**Polar metabolites of the parietal cortex of the crab-eating macaque**

Parietal cortex was dissected from adult crab-eating macaques (Macaca fascicularis) and extracted with cold methanol–water containing phenylhydrazine, which derivatizes alpha-keto acids. The extracts were profiled by untargeted liquid chromatography–mass spectrometry on hydrophilic-interaction and reverse-phase columns. The parietal cortex is association cortex involved in spatial and sensory integration.

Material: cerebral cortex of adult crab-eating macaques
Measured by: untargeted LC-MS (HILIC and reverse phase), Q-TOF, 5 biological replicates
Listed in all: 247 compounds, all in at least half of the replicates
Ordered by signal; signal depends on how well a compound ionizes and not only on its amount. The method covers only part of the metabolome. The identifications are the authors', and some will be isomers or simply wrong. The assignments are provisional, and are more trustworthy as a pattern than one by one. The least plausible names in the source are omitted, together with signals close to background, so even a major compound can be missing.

| rank | compound |
| --- | --- |
| 1 | myo-Inositol |
| 2 | N-Acetylaspartic acid |
| 3 | Glutathione |
| 4 | Ascorbic acid |
| 5 | Lactic acid |
| 6 | Sorbitol |
| 7 | Arginine |
| 8 | Docosahexaenoic acid |
| 9 | Palmitic acid |
| 10 | Fructose 6-phosphate |
| 11 | Glycerol 3-phosphate |
| 12 | Glucose 6-phosphate |
| 13 | ADP |
| 14 | GDP |
| 15 | Glutamic acid |
| 16 | Glutathione disulfide |
| 17 | GABA |
| 18 | Stearic acid |
| 19 | Pyruvic acid |
| 20 | Phenylalanine |
| 21 | Inosine |
| 22 | GDP-mannose |
| 23 | N-Acetylglutamic acid |
| 24 | Citric acid |
| 25 | Glycerophosphoethanolamine |
| 26 | Mannose 6-phosphate |
| 27 | Uracil |
| 28 | LPC 16:0 |
| 29 | Linoleic acid |
| 30 | Fructose 1,6-bisphosphate |
| 31 | Tyrosine |
| 32 | Palmitoleic acid |
| 33 | Cysteine-glutathione disulfide |
| 34 | IMP |
| 35 | Glycerophosphoinositol |
| 36 | Threonine |
| 37 | ADP-ribose |
| 38 | Glycine |
| 39 | Carnitine |
| 40 | CAR 2:0 |
| 41 | Arachidonic acid |
| 42 | Ribose 5-phosphate |
| 43 | 11-Eicosenoic acid |
| 44 | Oleic acid |
| 45 | Phosphoethanolamine |
| 46 | Creatinine |
| 47 | Leucine |
| 48 | GMP |
| 49 | LPE 22:6 |
| 50 | CAR 4:0 |
| 51 | Guanine |
| 52 | ATP |
| 53 | 5-Methylcytidine |
| 54 | GDP-fucose |
| 55 | Proline |
| 56 | Pseudouridine |
| 57 | Phosphocholine |
| 58 | Adenylosuccinic acid |
| 59 | Hexose phosphate |
| 60 | GTP |
| 61 | Betaine |
| 62 | LPC 18:2 |
| 63 | Glucosamine 6-phosphate |
| 64 | LPC 22:6 |
| 65 | CAR 5:0 |
| 66 | Histidine |
| 67 | Tryptophan |
| 68 | LPC 20:4 |
| 69 | LPE 22:4 |
| 70 | Myristic acid |
| 71 | Alanine |
| 72 | Isoleucine |
| 73 | LPE 20:4 |
| 74 | 3-Hydroxyisovalerylcarnitine |
| 75 | N-Acetylhistidine |
| 76 | Pyroglutamic acid |
| 77 | 2-Oxoglutaric acid |
| 78 | Glutamine |
| 79 | Malic acid |
| 80 | Lysine |
| 81 | 3-Phosphoglyceric acid |
| 82 | Heptadecanoic acid |
| 83 | 4-Guanidinobutanoic acid |
| 84 | Choline |
| 85 | Adrenic acid |
| 86 | UDP-glucose |
| 87 | Dimethylglycine |
| 88 | FA 20:3 |
| 89 | UMP |
| 90 | N-Acetylalanine |
| 91 | Creatine |
| 92 | Glycerophosphocholine |
| 93 | FAD |
| 94 | Sedoheptulose 7-phosphate |
| 95 | Succinic acid |
| 96 | Dimethylarginine |
| 97 | Valine |
| 98 | Pantothenic acid |
| 99 | LPC 16:1 |
| 100 | dTMP |
| 101 | CAR 18:1 |
| 102 | Sarcosine |
| 103 | AMP |
| 104 | Methionine |
| 105 | LPC 14:0 |
| 106 | FA 22:5 |
| 107 | Glyceric acid |
| 108 | LPE P-16:0 |
| 109 | Guanosine |
| 110 | Coenzyme A |
| 111 | Dihydroxyacetone phosphate |
| 112 | Asn-Phe |
| 113 | Asp-Glu |
| 114 | CAR 16:0 |
| 115 | N-Acetylserine |
| 116 | CAR 14:1 |
| 117 | 1-Methylhistidine |
| 118 | Deoxyuridine |
| 119 | Glutarylcarnitine (tentative) |
| 120 | UDP |
| 121 | Uridine |
| 122 | 5'-Methylthioadenosine |
| 123 | LPC O-16:0 |
| 124 | LPC 20:3 |
| 125 | Nicotinamide |
| 126 | Fumaric acid |
| 127 | LPC 18:1 |
| 128 | Ophthalmic acid |
| 129 | Pipecolic acid |
| 130 | FA 20:2 |
| 131 | 4-Hydroxyproline |
| 132 | Hexose |
| 133 | CAR 16:1 |
| 134 | Glucose |
| 135 | Taurine |
| 136 | Hypoxanthine |
| 137 | CAR 18:0 |
| 138 | Xanthosine |
| 139 | Thiamine pyrophosphate |
| 140 | LPE 16:0 |
| 141 | S-Adenosylmethionine |
| 142 | FMN |
| 143 | 1-Methylnicotinamide |
| 144 | Serine |
| 145 | Spermine |
| 146 | N-Acetylarginine |
| 147 | NADP+ |
| 148 | CAR 8:0 |
| 149 | 3-Hydroxyisovaleric acid |
| 150 | Asp-Thr |
| 151 | CAR 4:0;OH |
| 152 | 1-Methyladenosine |
| 153 | LPE 16:1 |
| 154 | Xanthine |
| 155 | Ketoleucine |
| 156 | Acetylcholine |
| 157 | LPE 18:2 |
| 158 | CAR 10:0 |
| 159 | N-Acetylaspartylglutamic acid |
| 160 | Cystathionine |
| 161 | 3-Hydroxybutyric acid |
| 162 | Arachidic acid |
| 163 | LPE 18:1 |
| 164 | CAR 20:4 |
| 165 | Aspartic acid |
| 166 | 1-Methylguanosine |
| 167 | Acetylglycine |
| 168 | N1-Methyl-2-pyridone-5-carboxamide |
| 169 | Histamine |
| 170 | Urea |
| 171 | Spermidine |
| 172 | Allantoin |
| 173 | Asp-Phe |
| 174 | Ala-Ala |
| 175 | LPC 22:4 |
| 176 | CAR 5:1 |
| 177 | NAD+ |
| 178 | Ala-Gln |
| 179 | 3-Methylhistamine |
| 180 | CAR 6:0 |
| 181 | CAR 18:2 |
| 182 | 2-Hydroxy-3-methylbutyric acid |
| 183 | Cytosine |
| 184 | Guanidoacetic acid |
| 185 | Thiamine |
| 186 | Dihomo-gamma-linolenic acid or Eicosatetraenoic acid |
| 187 | LPS 18:1 |
| 188 | gamma-Glu-Ala |
| 189 | Asn-Leu |
| 190 | Adenosine |
| 191 | 1-Methylinosine |
| 192 | CAR 10:1 |
| 193 | Uric acid |
| 194 | Asn-Ile |
| 195 | Thymidine |
| 196 | Putrescine |
| 197 | N-Acetylasparagine |
| 198 | LPC 22:5 |
| 199 | Ala-Pro |
| 200 | Kynurenine |
| 201 | LPC P-16:0 |
| 202 | N-Acetylglucosamine 6-phosphate |
| 203 | MG 20:4 |
| 204 | 3-Hydroxyisobutyric acid |
| 205 | N1-Acetylspermidine |
| 206 | Riboflavin |
| 207 | Serotonin |
| 208 | Cysteine |
| 209 | Deoxycarnitine |
| 210 | Glyceraldehyde 3-phosphate |
| 211 | Isobutyrylglycine |
| 212 | Butyrylglycine |
| 213 | Citrulline |
| 214 | 2-Hydroxybutyric acid |
| 215 | CAR 3:0 |
| 216 | 6-Phosphogluconic acid |
| 217 | 5-Hydroxyindoleacetic acid |
| 218 | S1P |
| 219 | Homovanillic acid |
| 220 | Methionine sulfoxide |
| 221 | Ala-Asp |
| 222 | LPE 22:5 |
| 223 | N-Acetylglutamine |
| 224 | 3-Methoxytyramine |
| 225 | CAR 14:0 |
| 226 | S-Adenosylhomocysteine |
| 227 | CAR 14:2 |
| 228 | UDP-N-acetylglucosamine |
| 229 | Cytidine |
| 230 | CAR 12:0 |
| 231 | CAR 3:0;DC |
| 232 | NADH |
| 233 | Biliverdin |
| 234 | N-Acetylglucosamine |
| 235 | Deoxyinosine |
| 236 | 4-Pyridoxic acid |
| 237 | Adenine |
| 238 | CDP-ethanolamine |
| 239 | Glu-Ala |
| 240 | Glutarylcarnitine |
| 241 | Asparagine |
| 242 | N6,N6,N6-Trimethyllysine |
| 243 | Ornithine |
| 244 | 2-Oxobutanoic acid |
| 245 | Hypotaurine |
| 246 | N-Acetylputrescine |
| 247 | Cystine |

Myo-inositol and N-acetylaspartic acid give the largest signals, as expected for cerebral cortex. Glutathione, ascorbic acid and lactic acid follow, and docosahexaenoic acid, the polyunsaturated fatty acid enriched in neural membranes, ranks among the leading lipids.